## Metabolites in human Lu-139 small cell lung cancer xenografts in mice given the NAMPT inhibitor GNE-617 versus untreated

Human Lu-139 small cell lung cancer cells were grown as subcutaneous tumours in immunodeficient NOG mice on a normal diet. The mice then received GNE-617 by gavage daily for four days or were left untreated, and tumour anions were profiled by capillary electrophoresis–mass spectrometry. GNE-617 inhibits NAMPT, the enzyme that salvages nicotinamide into NAD, which many tumour cells, particularly neuroendocrine ones, rely on for NAD supply.

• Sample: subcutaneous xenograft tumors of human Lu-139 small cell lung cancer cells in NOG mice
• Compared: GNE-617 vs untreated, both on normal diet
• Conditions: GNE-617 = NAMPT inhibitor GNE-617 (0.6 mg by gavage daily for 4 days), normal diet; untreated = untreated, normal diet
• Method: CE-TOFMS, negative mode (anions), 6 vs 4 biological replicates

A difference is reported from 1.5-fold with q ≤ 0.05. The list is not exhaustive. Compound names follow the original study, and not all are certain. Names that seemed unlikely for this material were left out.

Of 47 compounds compared, none was higher and 3 lower in “GNE-617” than in “untreated”.

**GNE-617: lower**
metabolite,fold,q
2-Hydroxyglutaric acid,2.5×,0.002
NADP+,2.3×,0.002
6-Phosphogluconic acid,2×,0.05

Three of 47 anions passed the test, all lower with the inhibitor. Those that fell include NADP+, which is made from NAD, and 6-phosphogluconate, an intermediate of the oxidative pentose phosphate pathway, so the effect of a short course of the inhibitor fits reduced NAD(P) supply. Because the tumours contain mouse stroma and blood, the metabolites cannot be attributed to the human cancer cells alone.